# PC 32:0

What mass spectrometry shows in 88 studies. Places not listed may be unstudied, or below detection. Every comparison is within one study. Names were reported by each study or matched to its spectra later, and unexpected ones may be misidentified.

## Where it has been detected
blood serum (Homo sapiens)	11 studies
blood plasma (Homo sapiens)	9 studies
blood serum (Mus musculus)	4 studies
heart (Mus musculus)	4 studies
shoot (Arabidopsis thaliana)	2 studies
blood plasma (Macaca mulatta with Plasmodium knowlesi)	2 studies
liver (Mus musculus)	2 studies
cultured cells (Saccharomyces cerevisiae)	2 studies
seedling (Arabidopsis thaliana)	1 study
wing (Bombyx mori)	1 study
BmN cells (Bombyx mori)	1 study
milk (Bos taurus)	1 study
young adult (Caenorhabditis elegans)	1 study
adult (Caenorhabditis elegans)	1 study
lung (Canis lupus familiaris)	1 study
lung (Canis lupus familiaris with Toxocara canis)	1 study
seed (Chenopodium album)	1 study
seed (Chenopodium formosanum)	1 study
seed (Chenopodium quinoa)	1 study
whole adult fly (Drosophila melanogaster)	1 study
foreskin fibroblasts (Homo sapiens)	1 study
Huh7 cells (Homo sapiens)	1 study
iPSC-derived neural cells (Homo sapiens)	1 study
skeletal muscle (Homo sapiens)	1 study
heart left ventricle (Homo sapiens)	1 study
breast cancer cell lines (Homo sapiens)	1 study
neuroblastoma PDX-derived organoid cells (Homo sapiens)	1 study
tear fluid (Homo sapiens)	1 study
skin fibroblasts (Homo sapiens)	1 study
urine (Homo sapiens)	1 study
kidney (Homo sapiens)	1 study
breast milk (Homo sapiens)	1 study
colorectal cancer organoids (Homo sapiens)	1 study
HEK293 cells (Homo sapiens)	1 study
blood plasma (Homo sapiens with Plasmodium falciparum)	1 study
esophageal squamous cell carcinoma cells (Homo sapiens)	1 study
brain organoids (Homo sapiens)	1 study
OVCAR-8 cells (Homo sapiens)	1 study
corpus callosum (Homo sapiens)	1 study
monocyte-derived macrophages (Homo sapiens with Mycobacterium tuberculosis)	1 study
promastigotes (Leishmania donovani)	1 study
colon (Macaca fascicularis)	1 study
blood plasma (Macaca fascicularis with Plasmodium knowlesi)	1 study
bone marrow plasma (Macaca fascicularis with Plasmodium knowlesi)	1 study
blood plasma (Macaca mulatta with Plasmodium coatneyi)	1 study
bone marrow plasma (Macaca mulatta with Plasmodium knowlesi)	1 study
testis (Mus musculus)	1 study
gastrocnemius muscle (Mus musculus)	1 study
C2C12 cells (Mus musculus)	1 study
colon contents (Mus musculus)	1 study
colon contents (Mus musculus with Toxoplasma gondii)	1 study
brain (Mus musculus)	1 study
inner ear (Mus musculus)	1 study
CD8-positive T cells (Mus musculus)	1 study
brown adipose tissue (Mus musculus)	1 study
cerebral cortex (Mus musculus)	1 study
alveolar macrophages (Mus musculus)	1 study
ovary (Mytilus edulis)	1 study
testis (Mytilus edulis)	1 study
skeletal muscle satellite cells (Ovis aries)	1 study
blood plasma (Rattus norvegicus)	1 study
liver (Rattus norvegicus)	1 study
leaf (Solanum lycopersicum)	1 study
fruit pericarp (Solanum lycopersicum)	1 study
ocean water column (microbial community)	1 study

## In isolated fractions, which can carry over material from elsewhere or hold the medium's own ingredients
bone marrow, blood plasma (Macaca mulatta with Plasmodium knowlesi)	1 study
BV-2 cells, culture medium (Mus musculus)	1 study
hepatocytes, lipid droplets (Mus musculus)	1 study
SK-N-SH cells, virions (Tick-borne encephalitis virus with Homo sapiens)	1 study

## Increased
acute Toxoplasma gondii ME49 infection (day 10) vs PBS-gavaged uninfected — colonic contents of female C57BL/6J mice — 1.6× (n=6)
dry eye disease vs healthy — human tear fluid collected on Schirmer strips — 1.9× (n=3)

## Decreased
fasted 14 h vs fed, ATGL knockout — lipid droplets isolated from hepatocytes of male C57BL/6 mice — 1.8× (n=3)